== N2-Acetyllysine ==

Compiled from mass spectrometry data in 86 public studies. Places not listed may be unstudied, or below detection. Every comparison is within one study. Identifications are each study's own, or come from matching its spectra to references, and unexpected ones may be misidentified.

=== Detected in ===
  feces (Mus musculus) | 12 studies
  feces (Homo sapiens) | 10 studies
  blood serum (Mus musculus) | 10 studies
  blood (Homo sapiens) | 7 studies
  urine (Homo sapiens) | 7 studies
  blood plasma (Homo sapiens) | 5 studies
  colon contents (Mus musculus) | 5 studies
  liver (Mus musculus) | 5 studies
  red blood cells (Homo sapiens) | 3 studies
  blood serum (Homo sapiens) | 2 studies
  saliva (Homo sapiens) | 2 studies
  cecal contents (Mus musculus) | 2 studies
  blood plasma (Mus musculus) | 2 studies
  brain (Mus musculus) | 2 studies
  blood serum (Rattus norvegicus) | 2 studies
  cultured cells (Schizosaccharomyces pombe) | 2 studies
  intestinal contents (Acrossocheilus fasciatus) | 1 study
  blood serum (Canis lupus familiaris) | 1 study
  feces (Felis catus) | 1 study
  cecal contents (Gallus gallus) | 1 study
  jejunal contents (Gallus gallus) | 1 study
  colostrum (Homo sapiens) | 1 study
  HepG2 cells (Homo sapiens) | 1 study
  glioblastoma xenograft (Homo sapiens with Mus musculus) | 1 study
  skin (Mus musculus) | 1 study
  blood (Mus musculus) | 1 study
  lung (Mus musculus) | 1 study
  lens fiber cells (Mus musculus) | 1 study
  placenta (Mus musculus) | 1 study
  fetal serum (Mus musculus) | 1 study
  striatum (Mus musculus) | 1 study
  cecal content (Rattus norvegicus) | 1 study
  intestinal contents (Siniperca chuatsi) | 1 study
  cultured cells (Staphylococcus aureus) | 1 study
  blood serum (Sus scrofa) | 1 study
  feces (Sus scrofa) | 1 study
  feces (Taeniopygia guttata) | 1 study
  feces (Trachemys scripta elegans) | 1 study
  cultured cells (microbial community) | 1 study
  facial skin (microbial community with Mus musculus) | 1 study

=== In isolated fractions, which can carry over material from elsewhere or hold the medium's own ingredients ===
  cultured cells, culture medium (Enterococcus faecalis) | 1 study
  HCE-T cells, culture medium (Homo sapiens) | 1 study
  red blood cells, erythrocytes (Homo sapiens) | 1 study
  cultured cells, culture medium (Morganella morganii) | 1 study
  cultured cells, culture medium (Proteus mirabilis) | 1 study
  cultured cells, culture medium (Providencia stuartii) | 1 study
  cultured cells, culture medium (Staphylococcus aureus) | 1 study

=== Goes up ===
  elderly vs young adults [blood plasma from human donors]: 2× (n=15)
  yogurt (fermented) vs non-fermented milk [lyophilized dairy products made from cow's milk]: quantified only in yogurt (n=5)

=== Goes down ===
  calorie restriction (fasted overnight) vs ad libitum feeding (not fasted) [blood serum of 87-week-old female C57BL/6J mice]: 1.8× (n=8)
  high-fat high-sucrose diet vs low-fat low-sucrose diet [liver of C57BL/6 mice]: 1.8× (n=8)